# Serum metabolites of lactating Holstein cows compared with heifers, negative-ion LC-MS

Serum was collected in April, under comfortable conditions, from lactating Holstein cows of about 41 months and from heifers of about 16.5 months on the same farm in Shandong, China. Lactating cows differ from heifers in age, parity and the large metabolic demand of milk production. Metabolites were profiled by untargeted negative-ion liquid chromatography–mass spectrometry.

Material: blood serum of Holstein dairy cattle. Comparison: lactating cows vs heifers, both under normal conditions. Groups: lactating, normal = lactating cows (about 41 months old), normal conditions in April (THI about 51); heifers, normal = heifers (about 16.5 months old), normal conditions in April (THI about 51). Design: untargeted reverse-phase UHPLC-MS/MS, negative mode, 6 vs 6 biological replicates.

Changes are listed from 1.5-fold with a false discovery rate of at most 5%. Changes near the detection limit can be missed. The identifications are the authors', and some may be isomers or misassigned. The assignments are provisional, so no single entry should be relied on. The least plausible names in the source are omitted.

Of 91 compounds compared, 11 were higher and 11 lower in “lactating, normal” than in “heifers, normal”.

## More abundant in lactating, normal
- 5-Hydroxyindoleacetic acid: 5-fold, 6/6 agree
- Capric acid: 3.8-fold, 6/6 agree
- LPE 18:2: 3.3-fold, 6/6 agree
- Heptanoic acid: 3.3-fold, 6/6 agree
- LPC 14:0: 2.7-fold, 6/6 agree
- Glycocholic acid: 2.4-fold, 6/6 agree
- Uridine: 2.1-fold, 6/6 agree
- EPA: 1.6-fold, 6/6 agree
- LPE 18:1: 1.6-fold, 6/6 agree
- LPC 20:5: 1.6-fold, 6/6 agree
- Isovalerylglycine: 1.5-fold, 5/6 agree

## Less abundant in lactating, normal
- FA 22:5: 4.3-fold, 6/6 agree
- LPC 22:6: 4.1-fold, 6/6 agree
- Docosahexaenoic acid: 3.8-fold, 6/6 agree
- Phenyllactic acid: 2-fold, 6/6 agree
- Adrenic acid: 1.9-fold, 6/6 agree
- Caprylic acid: 1.8-fold, 6/6 agree
- LPC 20:4: 1.7-fold, 6/6 agree
- 4-Hydroxyphenyllactic acid: 1.6-fold, 6/6 agree
- Histidine: 1.5-fold, 6/6 agree
- gamma-Glu-Tyr: 1.5-fold, 5/6 agree
- FA 17:1: 1.5-fold, 6/6 agree

Docosahexaenoic acid, FA 22:5 and LPC 22:6 are about four-fold lower in lactating cows, whereas EPA is modestly higher. 5-Hydroxyindoleacetic acid, capric and heptanoic acids and several lysophospholipids are higher. These differences reflect age, parity and lactation together, not a single factor.